== Free epidermal ceramides in newborn Fatp4 mutant mice with and without a keratinocyte Fatp1 transgene ==

Mice lacking functional FATP4, an acyl-CoA synthetase for very long and ultralong fatty acids, die as newborns from a defective skin barrier. FATP1 is a related acyl-CoA synthetase. Here Fatp4 mutants carrying an involucrin promoter-driven Fatp1 transgene, which is expressed in suprabasal keratinocytes, are compared with non-transgenic Fatp4 mutants. Free epidermal lipids were fractionated, and the ceramide fraction was measured by direct-infusion mass spectrometry with internal standards, normalized to dry weight.

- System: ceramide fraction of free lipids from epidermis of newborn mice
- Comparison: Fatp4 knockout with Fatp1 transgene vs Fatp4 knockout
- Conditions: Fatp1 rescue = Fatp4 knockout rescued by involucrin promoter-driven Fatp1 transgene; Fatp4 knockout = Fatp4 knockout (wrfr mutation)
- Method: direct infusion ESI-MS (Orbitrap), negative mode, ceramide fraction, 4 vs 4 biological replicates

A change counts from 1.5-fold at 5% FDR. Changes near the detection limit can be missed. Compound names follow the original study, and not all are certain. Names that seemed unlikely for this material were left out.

Of 49 compounds compared, 16 were higher and 13 lower in “Fatp1 rescue” than in “Fatp4 knockout”.

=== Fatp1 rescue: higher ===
- Cer 18:0;O2/26:0 [13x, 4/4 agree]
- Cer 17:0;O2/26:0 or Cer 18:0;O2/25:0 [12x, 4/4 agree]
- Cer 18:1;O2/32:0;O(FA 18:2) [11x, 4/4 agree]
- Cer 17:1;O2/34:1;O(FA 18:2) or Cer 18:1;O2/33:1;O(FA 18:2) [6.5x, 4/4 agree]
- Cer 18:1;O2/27:0 or Cer 17:1;O2/28:0 [6.5x, 4/4 agree]
- Cer 18:1;O2/36:1;O(FA 18:2) [5x, 4/4 agree]
- Cer 18:1;O2/30:0;O(FA 18:2) [4.4x, 4/4 agree]
- Cer 18:1;O2/34:1;O(FA 18:2) [4.3x, 4/4 agree]
- Cer 18:1;O2/28:0 [4.2x, 4/4 agree]
- Cer 17:1;O2/32:0;O(FA 18:2) or Cer 18:1;O2/31:0;O(FA 18:2) [4.2x, 4/4 agree]
- Cer 17:1;O2/26:0 or Cer 18:1;O2/25:0 [3.8x, 4/4 agree]
- Cer 18:1;O2/35:1;O(FA 18:2) or Cer 17:1;O2/36:1;O(FA 18:2) [3.2x, 4/4 agree]
- Cer 18:1;O2/32:1;O(FA 18:2) [3x, 4/4 agree]
- Cer 18:0;O2/27:1;(2OH) or Cer 18:1;O2/27:0;(2OH) [2.7x, 4/4 agree]
- Cer 18:1;O2/34:2;O(FA 18:2) [2.6x, 4/4 agree]
- Cer 18:1;O2/26:0 [2.6x, 4/4 agree]

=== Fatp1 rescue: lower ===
- Cer 18:1;O2/18:0 [10x, 4/4 agree]
- Cer 18:0;O3/24:0 [8.5x, 4/4 agree]
- Cer 18:1;O2/24:1;(2OH) [7.9x, 4/4 agree]
- Cer 18:1;O2/26:1 [6.8x, 4/4 agree]
- Cer 18:1;O2/24:1 [6.4x, 4/4 agree]
- Cer 18:1;O2/20:0 [5.8x, 4/4 agree]
- Cer 18:0;O3/23:0 [5.3x, 4/4 agree]
- Cer 18:1;O2/18:1 [4.5x, 4/4 agree]
- Cer 18:1;O2/22:0;(2OH) [4.3x, 4/4 agree]
- Cer 18:1;O2/26:1;(2OH) [3.2x, 4/4 agree]
- Cer 18:1;O2/23:0;(2OH) [2.7x, 4/4 agree]
- Cer 18:1;O2/24:0;(2OH) or Cer 16:1;O2/26:0;(3OH) [2.3x, 4/4 agree]
- Cer 18:1;O2/22:0 [2.2x, 4/4 agree]

With the transgene, non-hydroxy ceramides bearing saturated ultralong chains and the linoleate-esterified ω-O-acylceramides are higher. Shorter and monounsaturated non-hydroxy species, phytosphingosine ceramides and several α-hydroxy ceramides are lower, so the changes reverse those seen in the mutant.